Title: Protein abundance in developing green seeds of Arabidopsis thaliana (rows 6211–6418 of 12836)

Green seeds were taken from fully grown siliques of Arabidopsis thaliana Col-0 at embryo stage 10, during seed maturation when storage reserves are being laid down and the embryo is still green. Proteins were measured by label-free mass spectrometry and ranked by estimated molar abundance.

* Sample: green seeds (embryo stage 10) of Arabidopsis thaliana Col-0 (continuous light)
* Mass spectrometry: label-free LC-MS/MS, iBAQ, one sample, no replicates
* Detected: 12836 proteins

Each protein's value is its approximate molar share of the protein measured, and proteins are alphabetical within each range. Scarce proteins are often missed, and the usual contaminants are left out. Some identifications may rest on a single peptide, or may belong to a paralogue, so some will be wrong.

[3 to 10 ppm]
{"Gene": "AAA1", "Protein name": "Katanin p60 ATPase-containing subunit A1"}
{"Gene": "AAO1", "Protein name": "Indole-3-acetaldehyde oxidase"}
{"Gene": "ABCB24", "Protein name": "ABC transporter B family member 24, mitochondrial"}
{"Gene": "ABCB26", "Protein name": "ABC transporter B family member 26, chloroplastic"}
{"Gene": "ACER", "Protein name": "Alkaline ceramidase"}
{"Gene": "AFPH2", "Protein name": "AFP homolog 2"}
{"Gene": "AGO3", "Protein name": "Protein argonaute 3"}
{"Gene": "AGP30", "Protein name": "Non-classical arabinogalactan protein 30"}
{"Gene": "ARI16", "Protein name": "Probable E3 ubiquitin-protein ligase ARI16"}
{"Gene": "At1g01725", "Protein name": "Uncharacterized protein"}
{"Gene": "At1g01730", "Protein name": "T1N6.14 protein"}
{"Gene": "At1g03760", "Protein name": "Prefoldin chaperone subunit family protein"}
{"Gene": "At1g04200", "Protein name": "Dymeclin"}
{"Gene": "At1g05720", "Protein name": "Selenoprotein F"}
{"Gene": "At1g07020", "Protein name": "Uncharacterized protein At1g07020"}
{"Gene": "At1g07970", "Protein name": "Cytochrome B561, amino-terminal protein"}
{"Gene": "At1g08040", "Protein name": "Trimethylguanosine synthase (DUF707)"}
{"Gene": "At1g08580", "Protein name": "(thale cress) hypothetical protein"}
{"Gene": "At1g11940", "Protein name": "Core-2/I-branching beta-1,6-N-acetylglucosaminyltransferase family protein"}
{"Gene": "At1g14310", "Protein name": "F14L17.7 protein"}
{"Gene": "At1g15400", "Protein name": "Uncharacterized protein At1g15400"}
{"Gene": "At1g17200", "Protein name": "CASP-like protein 2A1"}
{"Gene": "At1g19500", "Protein name": "Uncharacterized protein"}
{"Gene": "At1g20370", "Protein name": "F14O10.3 protein"}
{"Gene": "At1g22600", "Protein name": "Late embryogenesis abundant protein (LEA) family protein"}
{"Gene": "At1g28640", "Protein name": "GDSL esterase/lipase At1g28640"}
{"Gene": "At1g30730", "Protein name": "Berberine bridge enzyme-like 11"}
{"Gene": "At1g33270", "Protein name": "Patatin"}
{"Gene": "AT1G36390", "Protein name": ""}
{"Gene": "At1g51540", "Protein name": "At1g51540"}
{"Gene": "At1g53880", "Protein name": "Translation initiation factor eIF2B subunit alpha"}
{"Gene": "At1g57790", "Protein name": "F-box/kelch-repeat protein At1g57790"}
{"Gene": "At1g59710", "Protein name": "Actin cross-linking protein (DUF569)"}
{"Gene": "At1g60770", "Protein name": "Large ribosomal subunit protein mL101 (rPPR4)"}
{"Gene": "At1g68380", "Protein name": "Core-2/I-branching beta-1,6-N-acetylglucosaminyltransferase family protein"}
{"Gene": "AT1G70480", "Protein name": ""}
{"Gene": "At1g71780", "Protein name": "WD repeat protein"}
{"Gene": "At1g73350", "Protein name": "Ankyrin repeat protein"}
{"Gene": "At1g73620", "Protein name": "Pathogenesis-related thaumatin superfamily protein"}
{"Gene": "At1g74530", "Protein name": "At1g74530"}
{"Gene": "At1g77122", "Protein name": "At1g77122"}
{"Gene": "At1g77840", "Protein name": "Probable eukaryotic translation initiation factor 5-2"}
{"Gene": "At1g78180", "Protein name": "Probable mitochondrial adenine nucleotide transporter BTL2"}
{"Gene": "At1g78915", "Protein name": "At1g78915"}
{"Gene": "At1g80540", "Protein name": "Envelope glycoprotein B"}
{"Gene": "At2g03690", "Protein name": "Ubiquinone biosynthesis protein COQ4 homolog, mitochondrial"}
{"Gene": "At2g05250", "Protein name": "Uncharacterized protein At2g05250"}
{"Gene": "At2g12462", "Protein name": "Sterile alpha motif (SAM) domain protein"}
{"Gene": "At2g14110", "Protein name": "Haloacid dehalogenase-like hydrolase (HAD) superfamily protein"}
{"Gene": "At2g15020", "Protein name": "At2g15020"}
{"Gene": "AT2G17240", "Protein name": ""}
{"Gene": "At2g19680", "Protein name": "Copia-like retroelement pol polyprotein"}
{"Gene": "At2g24330", "Protein name": "Uncharacterized protein At2g24330"}
{"Gene": "At2g25520", "Protein name": "Probable sugar phosphate/phosphate translocator At2g25520"}
{"Gene": "At2g26920", "Protein name": "(thale cress) hypothetical protein"}
{"Gene": "At2g28430", "Protein name": "At2g28430/T1B3.5"}
{"Gene": "At2g31740", "Protein name": "S-adenosyl-L-methionine-dependent methyltransferases superfamily protein"}
{"Gene": "At2g32000", "Protein name": "DNA topoisomerase 3-beta"}
{"Gene": "At2g37460", "Protein name": "WAT1-related protein At2g37460"}
{"Gene": "At2g40230", "Protein name": "(thale cress) hypothetical protein"}
{"Gene": "At2g40800", "Protein name": "(thale cress) hypothetical protein"}
{"Gene": "At3g01380", "Protein name": "GPI ethanolamine phosphate transferase 1"}
{"Gene": "At3g01630", "Protein name": "Uncharacterized protein At3g01630"}
{"Gene": "At3g03010", "Protein name": "peptidyl-tRNA hydrolase"}
{"Gene": "At3g04470", "Protein name": "Uncharacterized protein At3g04470"}
{"Gene": "At3g09350", "Protein name": "Fes1A"}
{"Gene": "At3g09890", "Protein name": "(thale cress) hypothetical protein"}
{"Gene": "At3g13230", "Protein name": "At3g13230"}
{"Gene": "At3g13990", "Protein name": "GBF-interacting protein 1 N-terminal domain-containing protein"}
{"Gene": "At3g23180", "Protein name": "HR-like lesion-inducing protein"}
{"Gene": "At3g23900", "Protein name": "RNA recognition motif (RRM)-containing protein"}
{"Gene": "At3g25700", "Protein name": "Eukaryotic aspartyl protease family protein"}
{"Gene": "At3g25940", "Protein name": "DNA-directed RNA polymerase subunit"}
{"Gene": "At3g51580", "Protein name": "(thale cress) hypothetical protein"}
{"Gene": "At3g59650", "Protein name": "Large ribosomal subunit protein mL43"}
{"Gene": "At3g60910", "Protein name": "S-adenosyl-L-methionine-dependent methyltransferases superfamily protein"}
{"Gene": "At4g00780", "Protein name": "MATH domain-containing protein"}
{"Gene": "At4g13400", "Protein name": "Uncharacterized protein AT4g13400"}
{"Gene": "At4g15955", "Protein name": "Alpha/beta-Hydrolases superfamily protein"}
{"Gene": "At4g17070", "Protein name": "PPIase cyclophilin-type domain-containing protein"}
{"Gene": "At4g24160", "Protein name": "1-acylglycerol-3-phosphate O-acyltransferase"}
{"Gene": "At4g25660", "Protein name": "At4g25660"}
{"Gene": "At4g28450", "Protein name": "DDB1- and CUL4-associated factor 13"}
{"Gene": "AT4G30720", "Protein name": ""}
{"Gene": "At4g31130", "Protein name": "(thale cress) hypothetical protein"}
{"Gene": "At4g32380", "Protein name": "Pectin lyase superfamily protein"}
{"Gene": "At4g32900", "Protein name": "peptidyl-tRNA hydrolase"}
{"Gene": "At4g37560", "Protein name": "Acetamidase/Formamidase family protein"}
{"Gene": "At4g37660", "Protein name": "AT4g37660/F19F18_150"}
{"Gene": "At4g38640", "Protein name": "Choline transporter-like protein"}
{"Gene": "At4g38890", "Protein name": "tRNA-dihydrouridine(47) synthase [NAD(P)(+)]-like"}
{"Gene": "At5g01260", "Protein name": "Carbohydrate-binding-like fold"}
{"Gene": "At5g09890", "Protein name": "non-specific serine/threonine protein kinase"}
{"Gene": "At5g11730", "Protein name": "At5g11730"}
{"Gene": "At5g14120", "Protein name": "(thale cress) hypothetical protein"}
{"Gene": "At5g16210", "Protein name": "AT5g16210/T21H19_130"}
{"Gene": "At5g17510", "Protein name": "Glutamine-rich protein"}
{"Gene": "At5g18420", "Protein name": "CCR4-NOT transcription complex subunit 11"}
{"Gene": "At5g18460", "Protein name": "Neprosin PEP catalytic domain-containing protein"}
{"Gene": "At5g19680", "Protein name": "Protein phosphatase 1 regulatory inhibitor subunit PPP1R7 homolog"}
{"Gene": "At5g22480", "Protein name": "Zinc finger ZPR1-type domain-containing protein"}
{"Gene": "At5g26880", "Protein name": "AGL26"}
{"Gene": "At5g30495", "Protein name": "Fcf2 pre-rRNA processing protein"}
{"Gene": "At5g35180", "Protein name": "ENHANCED DISEASE RESISTANCE protein (DUF1336)"}
{"Gene": "At5g35970", "Protein name": "AT5G35970 protein"}
{"Gene": "At5g37070", "Protein name": "(thale cress) hypothetical protein"}
{"Gene": "At5g38940", "Protein name": "Germin-like protein subfamily 1 member 11"}
{"Gene": "AT5G42930", "Protein name": ""}
{"Gene": "At5g48970", "Protein name": "Mitochondrial thiamine diphosphate carrier 2"}
{"Gene": "At5g57040", "Protein name": "VOC domain-containing protein"}
{"Gene": "At5g58200", "Protein name": "Phosphoesterase"}
{"Gene": "At5g64970", "Protein name": "Probable mitochondrial adenine nucleotide transporter BTL3"}
{"Gene": "At5g66290", "Protein name": "BLOC-1-related complex subunit 5"}
{"Gene": "ATP23", "Protein name": "Mitochondrial inner membrane protease ATP23"}
{"Gene": "AVT1A", "Protein name": "Amino acid transporter AVT1A"}
{"Gene": "BAM3", "Protein name": "Beta-amylase 3, chloroplastic"}
{"Gene": "BGAL15", "Protein name": "Beta-galactosidase 15"}
{"Gene": "BHLH113", "Protein name": "Transcription factor bHLH113"}
{"Gene": "BRIZ2", "Protein name": "BRAP2 RING ZnF UBP domain-containing protein 2"}
{"Gene": "CDC73", "Protein name": "Protein CDC73 homolog"}
{"Gene": "CEL3", "Protein name": "Endoglucanase 9"}
{"Gene": "CESA10", "Protein name": "Probable cellulose synthase A catalytic subunit 10 [UDP-forming]"}
{"Gene": "CHLH", "Protein name": "Magnesium-chelatase subunit ChlH, chloroplastic"}
{"Gene": "CPL2", "Protein name": "RNA polymerase II C-terminal domain phosphatase-like 2"}
{"Gene": "CTPA1", "Protein name": "Carboxyl-terminal-processing peptidase 1, chloroplastic"}
{"Gene": "CuAOgamma1", "Protein name": "Amine oxidase [copper-containing] gamma 1"}
{"Gene": "CXE16", "Protein name": "Probable carboxylesterase 16"}
{"Gene": "CYP714A1", "Protein name": "Cytochrome P450 714A1"}
{"Gene": "CYS7", "Protein name": "Cysteine proteinase inhibitor 7"}
{"Gene": "DDR4", "Protein name": "DDT domain-containing protein DDR4"}
{"Gene": "E2FB", "Protein name": "Transcription factor E2FB"}
{"Gene": "EB1A", "Protein name": "Microtubule-associated protein RP/EB family member 1A"}
{"Gene": "EDR2", "Protein name": "Protein ENHANCED DISEASE RESISTANCE 2"}
{"Gene": "EDS1B", "Protein name": "Protein EDS1B"}
{"Gene": "EGY1", "Protein name": "Probable zinc metalloprotease EGY1, chloroplastic"}
{"Gene": "EMB260", "Protein name": ""}
{"Gene": "EMB2756", "Protein name": ""}
{"Gene": "ENODL16", "Protein name": "Early nodulin-like protein 16"}
{"Gene": "FAD6", "Protein name": "Omega-6 fatty acid desaturase, chloroplastic"}
{"Gene": "FATB", "Protein name": "Palmitoyl-acyl carrier protein thioesterase, chloroplastic"}
{"Gene": "FC2", "Protein name": "Ferrochelatase-2, chloroplastic"}
{"Gene": "FGT1", "Protein name": "Protein FORGETTER 1"}
{"Gene": "FH7", "Protein name": "Formin-like protein 7"}
{"Gene": "FPA", "Protein name": "Flowering time control protein FPA"}
{"Gene": "FPP1", "Protein name": "Filament-like plant protein 1"}
{"Gene": "GAE2", "Protein name": "UDP-glucuronate 4-epimerase 2"}
{"Gene": "GAUT7", "Protein name": "Probable galacturonosyltransferase 7"}
{"Gene": "GL2", "Protein name": "Homeobox-leucine zipper protein GLABRA 2"}
{"Gene": "GSTU26", "Protein name": "Glutathione S-transferase U26"}
{"Gene": "GULLO3", "Protein name": "L-gulonolactone oxidase 3"}
{"Gene": "GULLO6", "Protein name": "Probable L-gulonolactone oxidase 6"}
{"Gene": "HAG1", "Protein name": "Histone acetyltransferase GCN5"}
{"Gene": "HCC2", "Protein name": "Protein SCO1 homolog 2, mitochondrial"}
{"Gene": "HDA5", "Protein name": "Histone deacetylase 5"}
{"Gene": "HINT4", "Protein name": "Bifunctional adenosine 5'-phosphosulfate phosphorylase/adenylylsulfatase HINT4"}
{"Gene": "HIR3", "Protein name": "Hypersensitive-induced response protein 3"}
{"Gene": "HMGB9", "Protein name": "High mobility group B protein 9"}
{"Gene": "HSCB", "Protein name": "Iron-sulfur cluster co-chaperone protein HscB homolog"}
{"Gene": "HUB2", "Protein name": "E3 ubiquitin-protein ligase BRE1-like 2"}
{"Gene": "IMP4", "Protein name": ""}
{"Gene": "IRX10", "Protein name": "Probable beta-1,4-xylosyltransferase IRX10"}
{"Gene": "KINUB", "Protein name": "Kinesin-like protein KIN-UB"}
{"Gene": "LPEAT2", "Protein name": "Lysophospholipid acyltransferase LPEAT2"}
{"Gene": "MAD1", "Protein name": "Mitotic spindle checkpoint protein MAD1"}
{"Gene": "MAP65-6", "Protein name": "65-kDa microtubule-associated protein 6"}
{"Gene": "MBD13", "Protein name": "Methyl-CpG-binding domain-containing protein 13"}
{"Gene": "MED6", "Protein name": "Mediator of RNA polymerase II transcription subunit 6"}
{"Gene": "MKK3", "Protein name": "Mitogen-activated protein kinase kinase 3"}
{"Gene": "MPK8", "Protein name": "Mitogen-activated protein kinase 8"}
{"Gene": "MVP1", "Protein name": "Inactive GDSL esterase/lipase-like protein 25"}
{"Gene": "NFD5", "Protein name": "Small ribosomal subunit protein mS77 (rPPR2)"}
{"Gene": "NRPA1", "Protein name": "DNA-directed RNA polymerase I subunit 1"}
{"Gene": "NRPB7", "Protein name": "DNA-directed RNA polymerase II subunit 7"}
{"Gene": "OFUT27", "Protein name": "O-fucosyltransferase 27"}
{"Gene": "OSCA1.2", "Protein name": "Hyperosmolality-gated Ca2+ permeable channel 1.2"}
{"Gene": "PANK1", "Protein name": "Pantothenate kinase 1"}
{"Gene": "PBL19", "Protein name": "Probable serine/threonine-protein kinase PBL19"}
{"Gene": "PGPS2", "Protein name": "CDP-diacylglycerol--glycerol-3-phosphate 3-phosphatidyltransferase 2"}
{"Gene": "PHOX4", "Protein name": "Protein PHOX4"}
{"Gene": "PI4KA1", "Protein name": "Phosphatidylinositol 4-kinase alpha 1"}
{"Gene": "PME53", "Protein name": "Probable pectinesterase 53"}
{"Gene": "PNG1", "Protein name": "Peptide-N(4)-(N-acetyl-beta-glucosaminyl)asparagine amidase"}
{"Gene": "PPX1", "Protein name": "Serine/threonine-protein phosphatase PP-X isozyme 1"}
{"Gene": "PRA1F3", "Protein name": "PRA1 family protein F3"}
{"Gene": "PTAC2", "Protein name": "Pentatricopeptide repeat-containing protein At1g74850, chloroplastic"}
{"Gene": "RABA2B", "Protein name": "Ras-related protein RABA2b"}
{"Gene": "RPT6B", "Protein name": "26S proteasome regulatory subunit 8 homolog B"}
{"Gene": "RRP5", "Protein name": "rRNA biogenesis protein RRP5"}
{"Gene": "RRT1", "Protein name": "Rhamnogalacturonan I rhamnosyltransferase 1"}
{"Gene": "RSA1", "Protein name": "Protein SHORT ROOT IN SALT MEDIUM 1"}
{"Gene": "RTE1", "Protein name": "Protein REVERSION-TO-ETHYLENE SENSITIVITY1"}
{"Gene": "SCPL24", "Protein name": "Serine carboxypeptidase 24"}
{"Gene": "SCY1", "Protein name": "Preprotein translocase subunit SCY1, chloroplastic"}
{"Gene": "SOT16", "Protein name": "Cytosolic sulfotransferase 16"}
{"Gene": "SRK2B", "Protein name": "Serine/threonine-protein kinase SRK2B"}
{"Gene": "SUC5", "Protein name": "Sucrose transport protein SUC5"}
{"Gene": "SWEET5", "Protein name": "Bidirectional sugar transporter SWEET5"}
{"Gene": "SWI3A", "Protein name": "SWI/SNF complex subunit SWI3A"}
{"Gene": "TAF15", "Protein name": "Transcription initiation factor TFIID subunit 15"}
{"Gene": "THY-2", "Protein name": "Bifunctional dihydrofolate reductase-thymidylate synthase 2"}
{"Gene": "UBP26", "Protein name": "Ubiquitin carboxyl-terminal hydrolase 26"}
{"Gene": "UGE2", "Protein name": "UDP-glucose 4-epimerase 2"}
{"Gene": "UGT71C5", "Protein name": "UDP-glycosyltransferase 71C5"}
{"Gene": "UMK2", "Protein name": "Probable UMP-CMP kinase 2"}
{"Gene": "VAD1", "Protein name": "Protein VASCULAR ASSOCIATED DEATH 1, chloroplastic"}
{"Gene": "VIP4", "Protein name": "Protein LEO1 homolog"}
{"Gene": "VTE4", "Protein name": "Tocopherol O-methyltransferase, chloroplastic"}
{"Gene": "XPO1B", "Protein name": "Protein EXPORTIN 1B"}